Mesotaenium endlicherianum metabolites after 30 minutes of UV-B versus control light

Cells of the zygnematophyte alga Mesotaenium endlicherianum, grown on solid medium, were exposed to UV-B (peak 311 nm, 1.7–2.9 W/m²) on top of their growth light and compared with cells kept under growth light alone. Samples were taken 30 minutes after the start. Polar metabolites were measured by reversed-phase LC-MS in negative ion mode.

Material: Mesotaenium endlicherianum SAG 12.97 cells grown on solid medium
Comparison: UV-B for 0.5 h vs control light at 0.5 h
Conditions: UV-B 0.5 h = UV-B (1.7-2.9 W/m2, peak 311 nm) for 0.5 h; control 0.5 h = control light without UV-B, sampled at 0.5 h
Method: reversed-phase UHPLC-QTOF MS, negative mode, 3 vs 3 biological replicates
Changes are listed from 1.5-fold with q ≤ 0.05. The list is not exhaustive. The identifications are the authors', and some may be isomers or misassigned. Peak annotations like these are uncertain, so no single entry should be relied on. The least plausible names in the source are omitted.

Of 41 compounds compared, 9 were higher and 2 lower in “UV-B 0.5 h” than in “control 0.5 h”.

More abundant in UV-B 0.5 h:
Metabolite	Fold change	Same direction in
Isoleucine	3.2-fold	3/3
Tryptophan	3.1-fold	3/3
Guanosine	2.3-fold	3/3
5'-Methylthioadenosine	2.3-fold	3/3
Phenylalanine	2-fold	3/3
9'-cis-Neoxanthin	1.9-fold	3/3
Tyrosine	1.7-fold	3/3
Aspartic acid	1.6-fold	3/3
Serine	1.5-fold	3/3

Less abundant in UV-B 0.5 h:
Compound	Fold change	Same direction in
3-Methyl-2-oxobutanoic acid	2.6-fold	2/2
3-Phosphoglyceric acid	2.2-fold	3/3

Within half an hour, isoleucine and the aromatic amino acids tryptophan, phenylalanine and tyrosine are higher, along with 5'-methylthioadenosine and guanosine. Phenylalanine is the entry point of the phenylpropanoid pathway, which makes UV-screening phenolics in plants. 3-Phosphoglyceric acid and 3-methyl-2-oxobutanoic acid are lower.